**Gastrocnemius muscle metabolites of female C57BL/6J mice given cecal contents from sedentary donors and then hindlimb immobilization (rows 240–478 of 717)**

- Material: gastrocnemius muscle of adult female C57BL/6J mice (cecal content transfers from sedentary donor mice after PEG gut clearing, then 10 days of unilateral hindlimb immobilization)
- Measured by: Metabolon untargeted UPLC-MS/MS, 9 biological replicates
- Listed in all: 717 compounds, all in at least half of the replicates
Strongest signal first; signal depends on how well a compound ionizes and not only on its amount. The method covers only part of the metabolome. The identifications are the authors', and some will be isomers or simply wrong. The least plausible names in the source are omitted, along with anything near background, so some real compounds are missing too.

Linoleoyl ethanolamide; Cytidine; CAR 14:1 (tentative); Cer 42:3;O2 (tentative); Sarcosine; HexCer 18:1;O2/24:1;OH (tentative); 12-HETE; Mannitol or Sorbitol; 1,5-Anhydroglucitol; PI 18:1_20:4 (tentative); DG 16:0_18:2 (tentative); CAR 16:0;OH; Methionine sulfoxide; DG 18:2_22:6 (tentative).
SM 37:1;O2 (tentative); PC 17:0_20:4 (tentative); 4-Hydroxyphenyllactic acid; MG 20:4; 3-Hydroxy-3-methylglutaric acid; Benzoic acid; Phenol sulfate; FA 22:3 (tentative); 3-Hydroxybutyric acid; SM 41:2;O2 (tentative); PG 16:0_18:2; Ascorbic acid; FA 22:2; 2-Oxoglutaric acid.
S-Adenosylhomocysteine; LPS 18:0 (tentative); N-Acetylserine; MG 14:0; Hippuric acid; SM 38:0;O2 (tentative); LPE 20:4 (tentative); Pantetheine; Maltotetraose; PE 18:1_18:2 (tentative); 2-Hydroxy-3-methylbutyric acid; N-Stearoyltaurine; Leu-Gly; Ala-Lys.
LPE 18:0 (tentative); PC P-18:0/22:6 (tentative); 2-Hydroxybutyric acid or 2-Hydroxyisobutyric acid; FA 14:2 (tentative); Gluconic acid; Glycerophosphoethanolamine; 3-Hydroxyisobutyric acid; FA 22:3; 4-Guanidinobutanoic acid; DG 18:1_20:4 (tentative); LPC 16:1 (tentative); PC O-16:0/18:2 (tentative); Sphingosine; Galactitol.
Ribonic acid; DG 18:0_20:4 (tentative); PC P-16:0/18:2 (tentative); Arabonic acid or Xylonic acid; ADP-ribose; N1-Methyl-4-pyridone-3-carboxamide; SM 39:1;O2 (tentative); SM 18:0;O2/22:0 (tentative); PS 18:0_20:3 (tentative); Malonic acid; LPE 16:0; 3-Methyl-2-oxobutanoic acid; Indoxyl sulfate; N-Acetylthreonine.
Gulonic acid (tentative); SM 18:2;O2/16:0 or SM 18:1;O2/16:1 (tentative); LPG 18:1 (tentative); 14-HDoHE or 17-HDoHE; N-Palmitoyltaurine; CAR 22:6 (tentative); N-Acetyltaurine; LPG 18:2 (tentative); PI 16:0_20:4 (tentative); DG 18:0_22:6 (tentative); Spermidine; PC 16:1_18:3 (tentative); FAD; LPE 18:1.
PC 15:0_20:4 (tentative); S-Adenosylmethionine; Thr-Phe; CAR 5:0; Docosahexaenoyl ethanolamide; PI 16:0_18:1 (tentative); Glycerophosphoglycerol; DG 16:0_20:4 (tentative); N-Monomethylarginine: found in 8 of 9; LPE P-16:0 (tentative); 3-Ureidopropionic acid; Oleamide; Argininosuccinic acid; Lyxonic acid.
PE P-16:0/18:2 (tentative); CAR 20:1 (tentative); 2,3-Dihydroxybutyric acid; Pro-Pro; 4-Hydroxybutyric acid; Hexose diphosphate; Ile-Gly; N-Linoleoyltaurine (tentative); SM 18:1;O2/18:1 or SM 18:2;O2/18:0; CAR 12:0; N-Oleoyl taurine; 1-Methylhistidine; DG 18:2_20:4 (tentative); Indolelactic acid.
Isocitric acid; Homoarginine: found in 8 of 9; LPI 16:1 (tentative); PC P-16:0/20:4 (tentative): found in 8 of 9; N,N-Dimethylalanine; PG 16:0_16:0; CAR 18:3 (tentative); Cysteine; 2,4-Dihydroxybutanoic acid; CAR 3:0;DC; LPE P-18:0 (tentative); LPG 18:0; CAR 10:0;OH; Catechol sulfate.
6-Phosphogluconic acid; PC O-16:0/18:0 (tentative); Uric acid; DG 18:2_18:3 (tentative); MG 20:2 (tentative); N-Glycolylneuraminic acid; LPE P-18:1 (tentative); CAR 20:3 (tentative); PE 18:0_20:3 (tentative); Stearoyl ethanolamide; Sedoheptulose 7-phosphate; CAR 6:0; N-Acetylneuraminic acid; 4-(Methylamino)butanoic acid.
Stearidonic acid; Adenosine 3',5'-diphosphate; UDP-glucose or UDP-galactose; MG 20:3; Phosphoethanolamine; Putrescine; Phe-Ala; 2-O-Methylascorbic acid; PG 18:0_18:1; LPI 18:1; Guanidinoethyl sulfonate; Guanosine; Glucose 6-phosphate; LPI 16:0.
LPE 18:2 (tentative); Fructose 6-phosphate: found in 8 of 9; Val-Leu; HexCer 18:1;O2/16:0; Pyridoxal 5'-phosphate; Dihydroxyacetone phosphate; N-Lactoylleucine; 2-Hydroxybehenic acid; N-Formylmethionine; Octadecenedioic acid; Val-Gly; LacCer 18:1;O2/18:0 (tentative); Methylguanidine; Ketoleucine.
3-Phosphoglyceric acid; N1-Methyl-2-pyridone-5-carboxamide; Phenylacetylglycine; Cytosine; N-Methylalanine; Cer 38:1;O2 (tentative): found in 7 of 9; Galactosylhydroxylysine; 15-HETE; CAR 20:2 (tentative); CAR 8:0; 2-Phosphoglyceric acid; Equol sulfate; CAR 8:0;OH; PE 16:0_16:1 (tentative).
SM 18:1;O2/16:0;O (tentative); Gly-Pro; Adenosine; N5-Acetylornithine; 2-Hydroxyadipic acid; PE 18:2_20:4 (tentative); Ethylmalonic acid; Arabitol or Xylitol; Glucosamine 6-phosphate; cis-3,4-Methyleneheptanoylcarnitine; Dihydrouridine; Adenine; Gly-Val; Gly-Leu.
Methylsuccinic acid; Cer 18:2;O2/22:0 (tentative); DG 16:0_18:3 (tentative); 3-Hydroxyisovaleric acid; HexCer 18:0;O2/18:0 (tentative); SM 33:1;O2 (tentative); Butyric acid or Isobutyric acid; S-(1,2-Dicarboxyethyl)glutathione; CAR 22:5 (tentative); N-Acetylalanine; Methyl glucopyranoside; PI 16:0_18:2; N-Lactoylvaline; LPS 18:1.
N-Lactoyl-phenylalanine; CAR 17:0 (tentative); PE 16:0_18:0 (tentative): found in 7 of 9; LPC 14:0; FA 16:3: found in 8 of 9; Orotic acid; PE 16:0_16:0 (tentative); LPC P-16:0 (tentative); Cys-Gly; Leu-Gln (tentative); Guanidoacetic acid; Asp-Asp; Heme; 5-Aminopentanoic acid: found in 8 of 9.
LPC 18:3 (tentative); Tiglylcarnitine; 3-Methyl-2-oxovaleric acid; beta-Muricholic acid; Corticosterone; LPE 20:1 (tentative); MG 20:2; Cer 18:2;O2/16:0 (tentative); PE 18:2_18:2 (tentative); N-Methylproline; LPI 18:0 (tentative); Maltohexaose; N-Acetylphenylalanine; CAR 6:0;OH: found in 8 of 9.
2-Aminoadipic acid.